Title: Metabolites detected in mouse bone marrow stromal cells by positive-mode LC-MS

Bone marrow stromal cells, which include the precursors of bone-forming osteoblasts, were isolated from young (6-month-old) and aged (18-month-old) C57BL/6J mice. The mice had been treated for eight weeks with vehicle or with CB-839 (telaglenastat), a selective inhibitor of glutaminase, the enzyme that turns glutamine into glutamate. Methanol extracts of the cells were analysed by untargeted reverse-phase LC-MS in positive ion mode.

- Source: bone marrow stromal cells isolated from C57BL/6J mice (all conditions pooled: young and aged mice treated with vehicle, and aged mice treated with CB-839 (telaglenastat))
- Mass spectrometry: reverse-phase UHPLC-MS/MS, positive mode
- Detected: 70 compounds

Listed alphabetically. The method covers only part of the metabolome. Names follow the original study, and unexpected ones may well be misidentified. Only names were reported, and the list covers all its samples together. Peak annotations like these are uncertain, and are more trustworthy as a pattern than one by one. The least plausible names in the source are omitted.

- 1-Methyladenosine
- Ala-Ala
- Ala-Gln
- Ala-Leu
- Ala-Pro
- Ala-Val
- AMP
- Arginine
- Asparagine
- Betaine
- CAR 16:0
- CAR 18:0
- CAR 18:2
- CAR 2:0
- CAR 3:0
- Carnitine
- CDP-choline
- Cer 18:1;O2/16:0
- Choline
- CMP
- Creatine
- Cytidine
- Deoxycytidine
- Deoxyguanosine
- DG 16:1_18:1
- gamma-Glu-Cys
- Glutamic acid
- Glutathione
- Glutathione disulfide
- GMP
- Histidine
- Hypoxanthine
- IMP
- Inosine
- Isocitric acid
- LPC 18:0
- LPC 18:1
- LPE 22:5
- Lysine
- Methionine
- Methionine sulfoxide
- N-Acetylglucosamine
- N-Acetylneuraminic acid
- N6,N6,N6-Trimethyllysine
- N6-Acetyllysine
- NAD+
- Nicotinamide
- Nicotinic acid
- Pantothenic acid
- PC 18:0_18:1
- Phenylalanine
- Phosphocholine
- Phosphoethanolamine
- Pro-Leu
- Proline
- Pyridoxal 5'-phosphate
- Riboflavin
- S-Adenosylhomocysteine
- S-Adenosylmethionine
- Serine
- Sphinganine
- Sphingosine
- Thiamine
- Threonine
- Tryptophan
- Tyrosine
- UDP-N-acetylglucosamine
- UMP
- Uracil
- Valine

Positive mode favours basic and cationic compounds. The list includes carnitine and several acylcarnitines, choline and its phosphorylated derivatives, and the methylation cofactors S-adenosylmethionine and S-adenosylhomocysteine. Glutamate, glutathione and glutathione disulfide, which lie downstream of glutaminase, are among the names. Only names are reported, for all groups together.